Small molecules in mouse hippocampus detected by negative-mode LC-MS

Hippocampi were taken from young adult male C57BL/6J mice kept under standard conditions without stress or treatment. They served as controls in a study of chronic stress and a plant flavonoid extract. Polar metabolites and lipids were extracted in cold methanol and measured by untargeted reverse-phase LC-MS in negative ion mode.

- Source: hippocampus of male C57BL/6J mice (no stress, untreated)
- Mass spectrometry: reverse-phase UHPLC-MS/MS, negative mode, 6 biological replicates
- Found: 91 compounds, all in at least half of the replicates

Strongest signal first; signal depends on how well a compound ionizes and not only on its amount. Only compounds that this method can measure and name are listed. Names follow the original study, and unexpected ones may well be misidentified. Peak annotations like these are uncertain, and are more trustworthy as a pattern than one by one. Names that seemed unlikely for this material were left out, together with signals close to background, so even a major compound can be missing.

1. Arachidonic acid
2. Docosahexaenoic acid
3. Xanthine
4. Adrenic acid
5. LPE 22:6
6. Aspartic acid
7. Glutamic acid
8. LPC 18:1
9. Malic acid
10. LPE 20:4
11. LPI 20:4
12. N-Acetylaspartic acid
13. LPC 22:6
14. Dihomo-gamma-linolenic acid
15. Fumaric acid
16. N-Acetylaspartylglutamic acid
17. FA 22:5
18. Uridine
19. LPE 18:1
20. Stearic acid
21. N-Acetylneuraminic acid
22. 2-Hydroxyglutaric acid
23. LPE 18:0
24. Threonine
25. N-Acetylalanine
26. Glyceric acid
27. N-Acetylglutamic acid
28. 3-Hydroxy-3-methylglutaric acid
29. LPC 18:0
30. LPS 18:1
31. LPS 18:0
32. Serine
33. LPI 16:0
34. LPS 20:4
35. LPC 16:1
36. FA 20:2
37. Uric acid
38. FA 20:1
39. Guanosine
40. LPC 18:2
41. LPE O-16:1
42. Ketoleucine
43. UDP-N-acetylgalactosamine
44. Tryptophan
45. LPG 16:0
46. LPC 20:3
47. CMP
48. Phosphoethanolamine
49. cis-Aconitic acid
50. Glutathione
51. Anserine
52. LPE 18:2
53. LPE 20:3
54. LPE 16:1
55. FAD
56. 2-Aminoadipic acid
57. Xanthosine
58. Sedoheptulose 7-phosphate
59. LPC 14:0
60. LPC 22:4
61. LPI 22:6
62. LPE 16:0
63. Indoxyl sulfate
64. Thymidine
65. Cysteinesulfinic acid
66. 5-Hydroxyindoleacetic acid
67. 13-HODE
68. GMP
69. 2-Oxoglutaric acid
70. Ornithine
71. LPC 22:5
72. 3-Methyl-2-oxobutanoic acid
73. AMP
74. 2'-Deoxyinosine
75. Deoxyuridine
76. Citrulline
77. Leu-Pro
78. Pyridoxal 5'-phosphate
79. Ascorbic acid
80. GDP
81. 6-Phosphogluconic acid
82. LPS 22:5
83. Deoxyguanosine
84. LPE O-18:1
85. Lauric acid
86. LPE O-18:0
87. ADP
88. LPG 18:1
89. ADP-ribose
90. dTMP
91. Arachidic acid

Free arachidonic and docosahexaenoic acids lead the list, alongside adrenic acid and lysophospholipids carrying 22:6 and 20:4 chains, which reflects the polyunsaturated membrane lipids typical of brain. Free fatty acids are released quickly from phospholipids after death, so their levels depend partly on how fast the tissue was frozen. N-acetylaspartate and N-acetylaspartylglutamate, both abundant neuronal metabolites, rank high along with glutamate and aspartate.